Title: Negative-mode HILIC metabolite profile of plasma from untreated female Sprague Dawley rats

Blood plasma was taken from unoperated, untreated female Sprague Dawley rats that served as normal controls in a knee osteoarthritis study. Small polar molecules were separated by hydrophilic interaction chromatography and detected as negative ions by high-resolution mass spectrometry.

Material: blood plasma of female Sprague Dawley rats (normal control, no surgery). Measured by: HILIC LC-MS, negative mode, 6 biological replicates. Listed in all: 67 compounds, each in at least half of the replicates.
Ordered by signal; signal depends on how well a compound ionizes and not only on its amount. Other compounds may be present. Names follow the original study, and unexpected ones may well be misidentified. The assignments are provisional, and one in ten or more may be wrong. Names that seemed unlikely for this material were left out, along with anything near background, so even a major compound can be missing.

1. Ascorbic acid
2. 3-Methyl-2-oxobutanoic acid
3. Allantoin
4. Linoleic acid
5. Arachidonic acid
6. Pyroglutamic acid
7. Hippuric acid
8. 3-Hydroxybutyric acid
9. Citric acid
10. 2-Oxobutanoic acid
11. Proline
12. Malic acid
13. Phenyllactic acid
14. Indoxyl sulfate
15. gamma-Linolenic acid
16. Acetylglycine
17. Phenylacetylglycine
18. Gluconic acid
19. Phenylalanine: detected in 5 of 6
20. Pantothenic acid
21. Valine: detected in 5 of 6
22. Thymidine
23. Uridine
24. 4-Hydroxybenzoic acid
25. Pseudouridine
26. Citrulline
27. 2-Hydroxy-3-methylbutyric acid
28. 4-Pyridoxic acid
29. 3-Methoxy-4-hydroxyphenylglycol sulfate
30. Glucose: detected in 5 of 6
31. Lauric acid
32. Caprylic acid
33. EPA
34. Heptadecanoic acid
35. Anserine
36. p-Cresol sulfate
37. Capric acid
38. 3-Hydroxy-3-methylglutaric acid
39. Pentadecanoic acid
40. Creatinine
41. N-Acetylaspartic acid
42. Asparagine
43. 9,10-DiHOME: detected in 5 of 6
44. N-Acetylglutamine
45. LPC 18:2
46. Isovalerylglycine
47. Indole-3-propionic acid
48. Cinnamoylglycine
49. Threonic acid
50. Cholic acid
51. Orotic acid
52. myo-Inositol: detected in 5 of 6
53. Myristoleic acid
54. trans-Urocanic acid
55. Azelaic acid
56. 3-Aminoisobutyric acid
57. 4-Hydroxyphenylacetic acid
58. LPE 18:1
59. N-Acetylmethionine
60. Isobutyrylglycine
61. Cytidine
62. Deoxycholic acid
63. Hexadecanedioic acid
64. Kynurenic acid
65. Taurocholic acid
66. Sebacic acid: detected in 5 of 6
67. 2-Aminoadipic acid

Ascorbic acid is among the strongest signals, which fits rats, since they make their own vitamin C. Allantoin is also prominent because rats carry active uricase, which converts uric acid to allantoin. Free fatty acids such as linoleic and arachidonic acid and gut-microbial conjugates such as hippuric acid, indoxyl sulfate and phenylacetylglycine are also detected.